Lung lipids across time after Toxocara canis infection or saline in Beagle puppies (positive-ion LC-MS)

Beagle puppies, six to seven weeks old, were given either 300 embryonated Toxocara canis eggs or saline by mouth. Lung tissue was collected at 24 hours, 96 hours or 36 days afterwards. This spans the period from larval migration through the lung to adult worms in the gut. Lipids were profiled by reverse-phase liquid chromatography with positive-ion tandem mass spectrometry.

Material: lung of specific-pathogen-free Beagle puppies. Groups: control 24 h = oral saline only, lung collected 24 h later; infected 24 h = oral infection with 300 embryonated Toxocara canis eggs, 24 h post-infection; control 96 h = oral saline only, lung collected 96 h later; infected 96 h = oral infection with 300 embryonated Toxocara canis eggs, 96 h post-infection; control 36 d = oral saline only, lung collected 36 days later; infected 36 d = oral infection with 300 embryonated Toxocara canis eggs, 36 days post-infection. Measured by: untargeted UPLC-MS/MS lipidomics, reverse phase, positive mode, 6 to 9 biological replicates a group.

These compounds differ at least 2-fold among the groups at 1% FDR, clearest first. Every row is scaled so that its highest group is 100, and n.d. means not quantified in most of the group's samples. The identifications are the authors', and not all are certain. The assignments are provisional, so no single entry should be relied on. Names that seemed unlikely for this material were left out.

* PC O-32:1; control 24 h = 100, infected 24 h = 95, control 96 h = 67, infected 96 h = 79, control 36 d = 54, infected 36 d = 45
* TG 16:0_18:1_18:1; control 24 h = 62, infected 24 h = 33, control 96 h = 100, infected 96 h = 38, control 36 d = 44, infected 36 d = 69
* DG 18:0_20:4; control 24 h = 100, infected 24 h = 71, control 96 h = 68, infected 96 h = 67, control 36 d = 37, infected 36 d = 50
* TG 16:0_18:0_18:1; control 24 h = 90, infected 24 h = 39, control 96 h = 100, infected 96 h = 54, control 36 d = 41, infected 36 d = 68
* TG 18:0_18:0_18:2; control 24 h = 77, infected 24 h = 44, control 96 h = 100, infected 96 h = 50, control 36 d = 47, infected 36 d = 73
* TG 16:0_16:0_18:1; control 24 h = 98, infected 24 h = 50, control 96 h = 100, infected 96 h = 57, control 36 d = 40, infected 36 d = 69
* TG 16:0_16:0_18:2; control 24 h = 70, infected 24 h = 45, control 96 h = 100, infected 96 h = 54, control 36 d = 54, infected 36 d = 67

Most of the lipids that vary are triglycerides, and they reach their highest levels in the 96-hour controls, not in any infected group. Triglyceride content of a lung sample can vary with the amount of fat or blood in the dissected piece. The later groups are also older animals, so time after dosing and age are not separated.